# Dissolved metabolites released by the mustard hill coral Porites astreoides into filtered Caribbean seawater (targeted, positive mode)

Fragments of Porites astreoides, a reef-building stony coral, were held for a day in a seawater table. They were then incubated for 8 hours in illuminated tanks of 0.2 µm-filtered offshore seawater. The water was compared with filtered seawater held without an organism, and dissolved metabolites were quantified by targeted LC-MS/MS after solid-phase extraction.

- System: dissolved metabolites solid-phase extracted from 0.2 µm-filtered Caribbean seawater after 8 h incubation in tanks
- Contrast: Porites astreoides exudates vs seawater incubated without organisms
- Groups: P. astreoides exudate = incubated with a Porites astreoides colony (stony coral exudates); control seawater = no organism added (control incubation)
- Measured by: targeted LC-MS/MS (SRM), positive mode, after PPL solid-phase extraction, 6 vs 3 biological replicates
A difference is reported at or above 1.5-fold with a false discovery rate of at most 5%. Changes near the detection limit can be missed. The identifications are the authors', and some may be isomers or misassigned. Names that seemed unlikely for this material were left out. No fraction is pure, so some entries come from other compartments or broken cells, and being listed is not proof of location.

Of 28 compounds compared, 2 were higher and 1 lower in “P. astreoides exudate” than in “control seawater”.

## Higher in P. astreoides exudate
- Riboflavin [2.8×, 6/6 agree, q=0.01]
- Cytosine [2.6×, 5/5 agree, q=0.01]

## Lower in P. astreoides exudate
- N-Acetylmuramic acid [3.2×, 4/4 agree, q=0.03]

Riboflavin (vitamin B2) and cytosine were higher in water around the coral. N-acetylmuramic acid, a building block of bacterial cell walls, was lower, perhaps because the coral or its associated microbes take it up. Riboflavin breaks down in light, so levels in illuminated tanks reflect both release and loss.